== Metabolites in arterialized serum of fasting adults with non-alcoholic fatty liver disease ==

Adults with non-alcoholic fatty liver disease, confirmed by liver biopsy, were sampled after an overnight fast during a saline infusion, before any insulin was given. Blood was drawn from arterialized vessels and represents what enters the splanchnic organs, including the liver. Polar metabolites in the serum were extracted with methanol, converted to methoxime and trimethylsilyl derivatives, and profiled by two-dimensional gas chromatography with time-of-flight mass spectrometry.

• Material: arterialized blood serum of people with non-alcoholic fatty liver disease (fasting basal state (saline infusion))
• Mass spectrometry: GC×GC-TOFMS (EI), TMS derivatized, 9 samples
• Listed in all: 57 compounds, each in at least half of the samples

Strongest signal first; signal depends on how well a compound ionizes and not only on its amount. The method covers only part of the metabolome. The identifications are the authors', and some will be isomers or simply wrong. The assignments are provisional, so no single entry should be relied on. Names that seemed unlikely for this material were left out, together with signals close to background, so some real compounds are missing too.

Rank,Metabolite,Detected in
1,Urea,7/9
2,Citric acid (tentative),9/9
3,Cholesterol,9/9
4,Glucose,9/9
5,Glycerol,8/9
6,Palmitic acid (tentative),9/9
7,Pyroglutamic acid,9/9
8,Linoleic acid (tentative),8/9
9,Stearic acid,9/9
10,2-Hydroxybutyric acid (tentative),9/9
11,Glutamine,9/9
12,myo-Inositol (tentative),9/9
13,Acetoacetic acid (tentative),9/9
14,Ketoleucine (tentative),9/9
15,Threonine,9/9
16,Proline,9/9
17,Tyrosine,9/9
18,Phenylalanine,9/9
19,Glutamic acid,9/9
20,Arachidonic acid,9/9
21,Serine,9/9
22,Valine,9/9
23,MG 18:1,9/9
24,Leucine,9/9
25,3-Hydroxybutyric acid,9/9
26,Ornithine,9/9
27,Alanine,9/9
28,Methionine,9/9
29,Lysine,7/9
30,Tryptophan,9/9
31,Aspartic acid,9/9
32,Pyruvic acid (tentative),9/9
33,Isoleucine,9/9
34,MG 16:0,9/9
35,Lactic acid,9/9
36,2-Oxoglutaric acid (tentative),9/9
37,Glycine,9/9
38,Creatinine (tentative),9/9
39,Oleic acid,9/9
40,Succinic acid (tentative),9/9
41,Lauric acid (tentative),9/9
42,"2,3,4-Trihydroxybutanoic acid",9/9
43,Glyceric acid,9/9
44,Citrulline,8/9
45,Hydroxyproline,9/9
46,alpha-Tocopherol,9/9
47,Caprylic acid (tentative),9/9
48,"3,4-Dihydroxybutyric acid (tentative)",8/9
49,Fumaric acid or Maleic acid (tentative),9/9
50,Glycolic acid,8/9
51,Capric acid (tentative),9/9
52,Asparagine,5/9
53,Indole-3-acetic acid,9/9
54,Indole-3-propionic acid,7/9
55,Cystine (tentative),6/9
56,MG 18:0,8/9
57,Pantothenic acid (tentative),6/9

Urea, cholesterol, citric acid, glucose and glycerol give the strongest signals, followed by free fatty acids, amino acids and monoacylglycerols. The ketone bodies acetoacetic and 3-hydroxybutyric acid are both detected, as expected after an overnight fast. Signal depends on how each derivative ionizes, so ranks are not concentrations, and several identities, including citric and palmitic acid, are tentative.